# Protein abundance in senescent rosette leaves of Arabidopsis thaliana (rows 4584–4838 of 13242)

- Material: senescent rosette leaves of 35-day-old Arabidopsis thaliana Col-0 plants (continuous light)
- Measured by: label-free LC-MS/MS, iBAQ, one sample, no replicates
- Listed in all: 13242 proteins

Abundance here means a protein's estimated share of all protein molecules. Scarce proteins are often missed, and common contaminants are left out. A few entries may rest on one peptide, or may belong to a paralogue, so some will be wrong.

| rank | symbol | name | amount (ppm) |
| --- | --- | --- | --- |
| 4584 | At5g11840 | YCF36, putative (DUF1230) | 14 |
| 4585 | PHT2-1 | Inorganic phosphate transporter 2-1, chloroplastic | 14 |
| 4586 | At4g24290 | MACPF domain-containing protein At4g24290 | 14 |
| 4587 | RPT4B | 26S proteasome regulatory subunit S10B homolog B | 14 |
| 4588 | At4g31115 | DUF1997 family protein, putative (DUF1997) | 14 |
| 4589 | COG3 | Conserved oligomeric Golgi complex subunit 3 | 14 |
| 4590 | GRIK1 | Serine/threonine-protein kinase GRIK1 | 14 |
| 4591 | TRE1 | Trehalase | 14 |
| 4592 | At5g49400 | (thale cress) hypothetical protein | 14 |
| 4593 | UGE2 | UDP-glucose 4-epimerase 2 | 14 |
| 4594 | RH5 | DEAD-box ATP-dependent RNA helicase 5 | 14 |
| 4595 | PAS2 | Very-long-chain (3R)-3-hydroxyacyl-CoA dehydratase PASTICCINO 2 | 14 |
| 4596 | DER2.2 | Derlin-2.2 | 14 |
| 4597 | WDR5A | COMPASS-like H3K4 histone methylase component WDR5A | 14 |
| 4598 | KEU | SNARE-interacting protein KEULE | 14 |
| 4599 | PUX2 | Plant UBX domain-containing protein 2 | 14 |
| 4600 | At1g75510 | At1g75700 | 14 |
| 4601 | MKK4 | Mitogen-activated protein kinase kinase 4 | 14 |
| 4602 | ORRM2 | Organelle RRM domain-containing protein 2, mitochondrial | 14 |
| 4603 | CTPA1 | Carboxyl-terminal-processing peptidase 1, chloroplastic | 14 |
| 4604 | UGT76E11 | UDP-glycosyltransferase 76E11 | 14 |
| 4605 | At5g60590 | Threonylcarbamoyl-AMP synthase | 14 |
| 4606 | PP7 | Serine/threonine-protein phosphatase 7 | 14 |
| 4607 | PDV2 | Plastid division protein PDV2 | 14 |
| 4608 | At5g58110 | AT5g58110/k21l19_90 | 14 |
| 4609 | At3g05165 | Sugar transporter ERD6-like 11 | 14 |
| 4610 | PLA2-ALPHA | Phospholipase A2-alpha | 14 |
| 4611 | At5g04440 | (thale cress) hypothetical protein | 14 |
| 4612 | At5g06110 | Cell division related protein-like | 14 |
| 4613 | At5g02570 | Histone H2B.9 | 14 |
| 4614 | NAC081 | Protein ATAF2 | 14 |
| 4615 | At2g33600 | CRL2 | 14 |
| 4616 | At1g66250 | Glucan endo-1,3-beta-glucosidase 2 | 14 |
| 4617 | At1g64330 | At1g64330 | 14 |
| 4618 | EMB2247 | Valine--tRNA ligase, chloroplastic/mitochondrial 2 | 14 |
| 4619 | RPL7D | Large ribosomal subunit protein uL30w | 14 |
| 4620 | AFPH2 | AFP homolog 2 | 14 |
| 4621 | At1g02360 | Glycoside hydrolase family 19 catalytic domain-containing protein | 14 |
| 4622 | At4g18465 | Probable pre-mRNA-splicing factor ATP-dependent RNA helicase DEAH9 | 14 |
| 4623 | GC5 | Golgin candidate 5 | 14 |
| 4624 | At3g29075 | Glycine-rich protein | 14 |
| 4625 | PHB4 | Prohibitin-4, mitochondrial | 14 |
| 4626 | At3g56360 | DUF7804 domain-containing protein | 14 |
| 4627 | GNAT5 | GCN5-related N-acetyltransferase 5, chloroplastic | 14 |
| 4628 | At1g16740 | 50S ribosomal protein L20 | 14 |
| 4629 | REIL1 | Cytoplasmic 60S subunit biogenesis factor REI1 homolog 1 | 14 |
| 4630 | LST8-1 | Target of rapamycin complex subunit LST8-1 | 14 |
| 4631 | At5g23510 | Uncharacterized protein | 14 |
| 4632 | MAPDA | N6-mAMP deaminase | 14 |
| 4633 | At5g01390 | J domain-containing protein | 14 |
| 4634 | KOR | Endoglucanase 25 | 14 |
| 4635 | HRD3A | ERAD-associated E3 ubiquitin-protein ligase component HRD3A | 14 |
| 4636 | At3g53100 | GDSL esterase/lipase At3g53100 | 14 |
| 4637 | At3g16220 | Uncharacterized protein At3g16220 | 14 |
| 4638 | LPA1 | Protein LOW PSII ACCUMULATION 1, chloroplastic | 14 |
| 4639 | TAF14B | Transcription initiation factor TFIID subunit 14b | 14 |
| 4640 | RPA2B | Replication protein A 32 kDa subunit B | 14 |
| 4641 | BIG2 | Brefeldin A-inhibited guanine nucleotide-exchange protein 2 | 14 |
| 4642 | CAR6 | Protein C2-DOMAIN ABA-RELATED 6 | 14 |
| 4643 | ABCG34 | ABC transporter G family member 34 | 14 |
| 4644 | PSA2 | Protein PHOTOSYSTEM I ASSEMBLY 2, chloroplastic | 14 |
| 4645 | CRK10 | Cysteine-rich receptor-like protein kinase 10 | 14 |
| 4646 | At5g16040 | At5g16040 | 14 |
| 4647 | PUB13 | U-box domain-containing protein 13 | 14 |
| 4648 | At1g16870 | Small ribosomal subunit protein mS29 | 14 |
| 4649 | At3g47910 | USP domain-containing protein | 14 |
| 4650 | At4g24160 | 1-acylglycerol-3-phosphate O-acyltransferase | 14 |
| 4651 | RABD1 | Ras-related protein RABD1 | 14 |
| 4652 | NRPB1 | DNA-directed RNA polymerase II subunit RPB1 | 14 |
| 4653 | ASN3 | Asparagine synthetase [glutamine-hydrolyzing] 3 | 14 |
| 4654 | GLCNAC1PUT2 | UDP-N-acetylglucosamine diphosphorylase 2 | 14 |
| 4655 | At4g24730 | Manganese-dependent ADP-ribose/CDP-alcohol diphosphatase | 14 |
| 4656 | GFA2 | Chaperone protein dnaJ GFA2, mitochondrial | 14 |
| 4657 | SYP52 | Syntaxin-52 | 14 |
| 4658 | UKL2 | Uridine/cytidine kinase UKL1, chloroplastic | 14 |
| 4659 | SBT1.2 | Subtilisin-like protease SBT1.2 | 14 |
| 4660 | UGT80B1 | Sterol 3-beta-glucosyltransferase UGT80B1 | 14 |
| 4661 | B''ALPHA | Serine/threonine protein phosphatase 2A regulatory subunit B''alpha | 14 |
| 4662 | At4g22285 | Ubiquitin C-terminal hydrolases superfamily protein | 14 |
| 4663 | PLSP1 | Chloroplast processing peptidase | 14 |
| 4664 | AIG2LC | AIG2-like protein C | 14 |
| 4665 | RS2Z32 | Serine/arginine-rich splicing factor RS2Z32 | 14 |
| 4666 | At1g47640 | BOS complex subunit TMEM147 | 14 |
| 4667 | HIPL1 | HIPL1 protein | 14 |
| 4668 | MOS14 | Transportin MOS14 | 14 |
| 4669 | COG5 | Conserved oligomeric Golgi complex subunit 5 | 14 |
| 4670 | ABC1K8 | Protein ACTIVITY OF BC1 COMPLEX KINASE 8, chloroplastic | 14 |
| 4671 | AT3G59820 |  | 14 |
| 4672 | MGD1 | Monogalactosyldiacylglycerol synthase 1, chloroplastic | 14 |
| 4673 | At1g73170 | P-loop containing nucleoside triphosphate hydrolases superfamily protein | 14 |
| 4674 | MORF1 | Multiple organellar RNA editing factor 1, mitochondrial | 14 |
| 4675 | At5g49980 | Transport inhibitor response 1-like protein | 14 |
| 4676 | UPL3 | E3 ubiquitin-protein ligase UPL3 | 14 |
| 4677 | RACK1B | Small ribosomal subunit protein RACK1y | 14 |
| 4678 | CCR2 | Serine/threonine-protein kinase-like protein CCR2 | 14 |
| 4679 | At5g56730 | Zinc protease PQQL-like | 14 |
| 4680 | EIF4B1 | Eukaryotic translation initiation factor 4B1 | 14 |
| 4681 | WNK11 | Probable serine/threonine-protein kinase WNK11 | 14 |
| 4682 | BAK1 | BRASSINOSTEROID INSENSITIVE 1-associated receptor kinase 1 | 13 |
| 4683 | At1g77122 | At1g77122 | 13 |
| 4684 | LTP6 | Non-specific lipid-transfer protein 6 | 13 |
| 4685 | RPL29 | Large ribosomal subunit protein uL29c | 13 |
| 4686 | ZFWD2 | Zinc finger CCCH domain-containing protein 63 | 13 |
| 4687 | At3g23360 | Putative protein phosphatase 2C-like protein 44 | 13 |
| 4688 | PRA1F2 | PRA1 family protein F2 | 13 |
| 4689 | At5g16010 | 3-oxo-5-alpha-steroid 4-dehydrogenase family protein | 13 |
| 4690 | NOC3 | Nucleolar complex-associated protein 3 | 13 |
| 4691 | ndhA | NAD(P)H-quinone oxidoreductase subunit 1, chloroplastic | 13 |
| 4692 | EBS | Chromatin remodeling protein EBS | 13 |
| 4693 | At5g25070 | Neurofilament light protein | 13 |
| 4694 | At3g56820 | AT3g56820/T8M16_150 | 13 |
| 4695 | PDX12 | Pyridoxal 5'-phosphate synthase-like subunit PDX1.2 | 13 |
| 4696 | At1g20770 | Vacuolar ATPase assembly protein VMA22 | 13 |
| 4697 | TOPP3 | Serine/threonine-protein phosphatase PP1 isozyme 3 | 13 |
| 4698 | At3g45050 | At3g45050 | 13 |
| 4699 | DUT | Deoxyuridine 5'-triphosphate nucleotidohydrolase | 13 |
| 4700 | IAN9 | Immune-associated nucleotide-binding protein 9 | 13 |
| 4701 | At3g15410 | Leucine-rich repeat (LRR) family protein | 13 |
| 4702 | PMEI6 | Pectinesterase inhibitor 6 | 13 |
| 4703 | At1g33780 | Electron transporter, putative (DUF179) | 13 |
| 4704 | At1g67750 | Probable pectate lyase 5 | 13 |
| 4705 | TPR4 | Topless-related protein 4 | 13 |
| 4706 | VPS35B | Vacuolar protein sorting-associated protein 35B | 13 |
| 4707 | OEP61 | Outer envelope protein 61 | 13 |
| 4708 | At5g27560 | DUF1995 domain protein, putative (DUF1995) | 13 |
| 4709 | At2g40800 | (thale cress) hypothetical protein | 13 |
| 4710 | At1g04555 | Transmembrane protein | 13 |
| 4711 | LSMT-L | [Fructose-bisphosphate aldolase]-lysine N-methyltransferase, chloroplastic | 13 |
| 4712 | AAK6 | Adenylate kinase isoenzyme 6 homolog | 13 |
| 4713 | CCR4-4 | Carbon catabolite repressor protein 4 homolog 4 | 13 |
| 4714 | At5g26330 | At5g26330 | 13 |
| 4715 | At4g17610 | tRNA (guanosine(18)-2'-O)-methyltransferase TARBP1 | 13 |
| 4716 | At3g18790 | (thale cress) hypothetical protein | 13 |
| 4717 | NUDT19 | Nudix hydrolase 19, chloroplastic | 13 |
| 4718 | At1g01725 | Uncharacterized protein | 13 |
| 4719 | DHS | Deoxyhypusine synthase | 13 |
| 4720 | GH3.17 | Indole-3-acetic acid-amido synthetase GH3.17 | 13 |
| 4721 | CYP71B3 | Cytochrome P450 71B3 | 13 |
| 4722 | At4g32605 | AT4G32605 protein | 13 |
| 4723 | SNAT2 | GCN5-related N-acetyltransferase 1, chloroplastic | 13 |
| 4724 | At1g21400 | 2-oxoisovalerate dehydrogenase subunit alpha 1, mitochondrial | 13 |
| 4725 | DDB1B | DNA damage-binding protein 1b | 13 |
| 4726 | CPSF160 | Cleavage and polyadenylation specificity factor subunit 1 | 13 |
| 4727 | At4g37190 | Protein misato homolog 1 | 13 |
| 4728 | At4g36530 | AT4G36530 protein | 13 |
| 4729 | At4g04180 | P-loop containing nucleoside triphosphate hydrolases superfamily protein | 13 |
| 4730 | At3g17900 | AT3g17900/MEB5_12 | 13 |
| 4731 | At5g11600 | Uncharacterized protein At5g11600 | 13 |
| 4732 | At5g56140 | KH domain-containing protein At5g56140 | 13 |
| 4733 | At1g51840 | Malectin-like domain-containing protein | 13 |
| 4734 | At1g62600 | Flavin-containing monooxygenase FMO GS-OX-like 4 | 13 |
| 4735 | At5g14430 | Probable methyltransferase PMT9 | 13 |
| 4736 | ATI1 | ATG8-interacting protein 1 | 13 |
| 4737 | NF-YC11 |  | 13 |
| 4738 | RPL3B | Large ribosomal subunit protein uL3m | 13 |
| 4739 | DGD2 | Digalactosyldiacylglycerol synthase 2, chloroplastic | 13 |
| 4740 | RBL2 | RHOMBOID-like protein 2 | 13 |
| 4741 | At3g15900 | (thale cress) hypothetical protein | 13 |
| 4742 | At2g45630 | Putative glycerate dehydrogenase | 13 |
| 4743 | AT1G27540 |  | 13 |
| 4744 | P4H3 | Probable prolyl 4-hydroxylase 3 | 13 |
| 4745 | BLH1 | BEL1-like homeodomain protein 1 | 13 |
| 4746 | PUX11 | Plant UBX domain-containing protein 11 | 13 |
| 4747 | KDSA2 | 2-dehydro-3-deoxyphosphooctonate aldolase 2 | 13 |
| 4748 | UBL5 | Ubiquitin-like protein 5 | 13 |
| 4749 | GRIP | Protein GRIP | 13 |
| 4750 | RH40 | DEAD-box ATP-dependent RNA helicase 40 | 13 |
| 4751 | ERD6 | Sugar transporter ERD6 | 13 |
| 4752 | PNC1 | Peroxisomal adenine nucleotide carrier 1 | 13 |
| 4753 | NBR1 | Protein NBR1 homolog | 13 |
| 4754 | At1g20760 | Uncharacterized protein At1g20760 | 13 |
| 4755 | ycf4 | Photosystem I assembly protein Ycf4 | 13 |
| 4756 | At3g28760 | 3-dehydroquinate synthase | 13 |
| 4757 | At2g21385 | Uncharacterized protein | 13 |
| 4758 | RPL13 | Large ribosomal subunit protein uL13c | 13 |
| 4759 | AT3G07750 |  | 13 |
| 4760 | At4g39840 | Cell wall integrity/stress response component-like protein | 13 |
| 4761 | ARF2-A |  | 13 |
| 4762 | At5g24260 | At5g24260 | 13 |
| 4763 | PAT13 | Probable protein S-acyltransferase 13 | 13 |
| 4764 | At2g42310 | Uncharacterized protein | 13 |
| 4765 | FTSHI2 | Probable inactive ATP-dependent zinc metalloprotease FTSHI 2, chloroplastic | 13 |
| 4766 | ATARLB1 |  | 13 |
| 4767 | At2g39270 | Probable adenylate kinase 6, chloroplastic | 13 |
| 4768 | RIN4 | RPM1-interacting protein 4 | 13 |
| 4769 | AT3G17750 |  | 13 |
| 4770 | AT5G64670 |  | 13 |
| 4771 | POT7 | Potassium transporter 7 | 13 |
| 4772 | RRP41L | Exosome complex component RRP41-like | 13 |
| 4773 | BSK3 | Serine/threonine-protein kinase BSK3 | 13 |
| 4774 | EXPA8 | Expansin-A8 | 13 |
| 4775 | HPT1 | Homogentisate phytyltransferase 1, chloroplastic | 13 |
| 4776 | TATB | Sec-independent protein translocase protein TATB, chloroplastic | 13 |
| 4777 | CID11 | Polyadenylate-binding protein-interacting protein 11 | 13 |
| 4778 | FPS1 | Farnesyl pyrophosphate synthase 1, mitochondrial | 13 |
| 4779 | At4g38890 | tRNA-dihydrouridine(47) synthase [NAD(P)(+)]-like | 13 |
| 4780 | DTX33 | Protein DETOXIFICATION 33 | 13 |
| 4781 | RABC2A | Ras-related protein RABC2a | 13 |
| 4782 | At5g23535 | (thale cress) hypothetical protein | 13 |
| 4783 | NUCL2 | Nucleolin 2 | 13 |
| 4784 | CRK17 | Cysteine-rich receptor-like protein kinase 17 | 13 |
| 4785 | CBP60C | Calmodulin-binding protein 60 C | 13 |
| 4786 | PTST | Protein PTST homolog 3, chloroplastic | 13 |
| 4787 | ATP6-2 | ATP synthase subunit a-2 | 13 |
| 4788 | RFS5 | Probable galactinol--sucrose galactosyltransferase 5 | 13 |
| 4789 | At1g75680 | Endoglucanase 10 | 13 |
| 4790 | CLSC5 | Probable methyltransferase At1g29790 | 13 |
| 4791 | UGT71B5 | UDP-glycosyltransferase 71B5 | 13 |
| 4792 | At1g26160 | 5'-deoxynucleotidase | 13 |
| 4793 | At3g04480 | Diphthine--ammonia ligase | 13 |
| 4794 | ATO | Splicing factor SF3a60 homolog | 13 |
| 4795 | CTN | Splicing factor Cactin | 13 |
| 4796 | At1g24350 | AT1G24350 protein | 13 |
| 4797 | AT5G44000 | GST C-terminal domain-containing protein | 13 |
| 4798 | At3g29034 | Transmembrane protein | 13 |
| 4799 | DTX56 | Protein DETOXIFICATION 56 | 13 |
| 4800 | PUX1 | Plant UBX domain-containing protein 1 | 13 |
| 4801 | At1g61900 | Uncharacterized GPI-anchored protein At1g61900 | 13 |
| 4802 | At5g19680 | Protein phosphatase 1 regulatory inhibitor subunit PPP1R7 homolog | 13 |
| 4803 | PRS1 | Ribose-phosphate pyrophosphokinase 1, chloroplastic | 13 |
| 4804 | CAO | Signal recognition particle 43 kDa protein, chloroplastic | 13 |
| 4805 | FKBP42 | Peptidyl-prolyl cis-trans isomerase FKBP42 | 13 |
| 4806 | TFCE | Tubulin-folding cofactor E | 13 |
| 4807 | SBT2.6 | Subtilisin-like protease SBT2.6 | 13 |
| 4808 | NOP5-1 | Probable nucleolar protein 5-1 | 13 |
| 4809 | LSM6B | Sm-like protein LSM36B | 13 |
| 4810 | TOR | Serine/threonine-protein kinase TOR | 13 |
| 4811 | At4g31860 | Probable protein phosphatase 2C 60 | 13 |
| 4812 | NMT3 | Phosphoethanolamine N-methyltransferase 3 | 13 |
| 4813 | PAE9 | Pectin acetylesterase 9 | 13 |
| 4814 | At1g78800 | Alpha-1,3/1,6-mannosyltransferase ALG2 | 13 |
| 4815 | At2g20330 | At2g20330/F11A3.12 | 13 |
| 4816 | At3g50520 | Phosphoglycerate mutase-like protein 4 | 13 |
| 4817 | LCV2 | Protein LIKE COV 2 | 13 |
| 4818 | PDP3 | PWWP domain-containing protein 3 | 13 |
| 4819 | At3g28540 | AAA-ATPase At3g28540 | 13 |
| 4820 | HPAT1 | Hydroxyproline O-arabinosyltransferase 1 | 13 |
| 4821 | At5g18420 | CCR4-NOT transcription complex subunit 11 | 13 |
| 4822 | REM19 | B3 domain-containing protein REM19 | 12 |
| 4823 | AT5G39520 |  | 12 |
| 4824 | LPA2 | Protein LPA2 | 12 |
| 4825 | SR45 | Serine/arginine-rich splicing factor SR45 | 12 |
| 4826 | At5g43450 | 1-aminocyclopropane-1-carboxylate oxidase homolog 10 | 12 |
| 4827 | At3g07140 | GPI transamidase component Gpi16 subunit family protein | 12 |
| 4828 | At2g39710 | Uncharacterized protein At2g39710 | 12 |
| 4829 | RPP3A | Large ribosomal subunit protein P3z | 12 |
| 4830 | At4g15620 | CASP-like protein 1E2 | 12 |
| 4831 | CDS2 | Phosphatidate cytidylyltransferase 2 | 12 |
| 4832 | FYPP1 | Phytochrome-associated serine/threonine-protein phosphatase 1 | 12 |
| 4833 | At4g22300 | Probable carboxylesterase SOBER1-like | 12 |
| 4834 | KEA3 | K(+) efflux antiporter 3, chloroplastic | 12 |
| 4835 | RAP74 | Transcription initiation factor IIF subunit alpha | 12 |
| 4836 | LAC11 | Laccase-11 | 12 |
| 4837 | APRF1 | Protein ANTHESIS POMOTING FACTOR 1 | 12 |
| 4838 | At5g01610 | Uncharacterized protein At5g01610 | 12 |